== 3-Hydroxyproline ==

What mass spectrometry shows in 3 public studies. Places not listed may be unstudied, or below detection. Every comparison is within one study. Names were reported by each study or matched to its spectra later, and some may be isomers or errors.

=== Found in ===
- blood serum (Capra hircus)  1 study
- feces (Homo sapiens)  1 study
- feces (Mus musculus)  1 study